Small molecules in mature Liaoning Cashmere goat milk (Capra hircus) by HILIC LC-MS, negative ion mode

Milk was taken from Liaoning Cashmere goats, a Chinese fibre breed, at least two weeks after kidding and kept frozen. Proteins and some lipids were removed by cold methanol, acetonitrile and water extraction. The extracts were analysed by hydrophilic interaction chromatography and high-resolution mass spectrometry in negative ion mode.

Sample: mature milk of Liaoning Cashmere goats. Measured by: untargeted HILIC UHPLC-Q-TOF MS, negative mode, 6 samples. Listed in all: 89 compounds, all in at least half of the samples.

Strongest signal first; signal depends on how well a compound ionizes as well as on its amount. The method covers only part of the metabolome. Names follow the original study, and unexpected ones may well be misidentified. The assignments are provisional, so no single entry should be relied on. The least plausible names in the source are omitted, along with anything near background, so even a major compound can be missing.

Rank	Molecule
1	Uridine
2	Allantoin
3	UDP-N-acetylglucosamine
4	UDP-glucose
5	Inosine
6	Citric acid
7	Malic acid
8	N-Acetylglucosamine 1-phosphate
9	Palmitic acid
10	Taurine
11	2-Oxoglutaric acid
12	Glycerophosphoethanolamine
13	Stearic acid
14	2-Hydroxyglutaric acid
15	Glutamic acid
16	Orotic acid
17	4-Pyridoxic acid
18	GDP-fucose
19	Dehydroascorbic acid
20	Adenine
21	Carbamoylaspartic acid
22	cis-Aconitic acid
23	GDP-mannose
24	Gluconic acid
25	Glycerol 3-phosphate
26	LPA 18:0
27	Isoleucine
28	Benzoic acid
29	6-Phosphogluconic acid
30	PE 36:3
31	PC 36:3
32	Uric acid
33	LPE 18:1
34	PC 34:2
35	Galactose
36	Serine
37	Pentadecanoic acid
38	LPE 18:2
39	CDP-ethanolamine
40	PE 36:2
41	3'-Galactosyllactose
42	PI 36:2
43	PI 16:0_18:1
44	Cholesterol sulfate
45	Valine
46	3-Hydroxybutyric acid
47	Indoxyl sulfate
48	Hydroxyphenyllactic acid
49	Riboflavin
50	N-Acetylneuraminic acid
51	Ornithine
52	PC 36:4
53	CMP-N-acetylneuraminic acid
54	Phosphoethanolamine
55	PE 36:4
56	CMP
57	PS 18:0_18:2
58	Kynurenic acid
59	PE 34:2
60	PI 38:4
61	PE 38:5
62	Proline
63	Threonine
64	UDP-glucuronic acid
65	N2,N2-Dimethylguanosine
66	LPC 18:0
67	LPE 16:0
68	2-Hydroxybutyric acid
69	N-Acetylglutamic acid
70	Isobutyrylglycine
71	2-Phosphoglyceric acid
72	Arachidic acid
73	PC 34:3
74	Hypotaurine
75	PI 38:5
76	PE 34:1
77	Deoxyinosine
78	Pyridoxal
79	Dihydroxyacetone phosphate
80	PE P-16:0/20:4
81	FA 13:0
82	Pseudouridine
83	N-Acetylglucosamine
84	Azelaic acid
85	Ascorbic acid
86	3-Hydroxyoctanoic acid
87	PC 32:2
88	PS 18:0_20:4
89	FA 24:1

Uridine gives the strongest signal, followed by allantoin, with the nucleotide sugars UDP-N-acetylglucosamine and UDP-glucose next. These are the activated sugar donors for lactose and glycan synthesis in the mammary gland. Inosine also ranks high.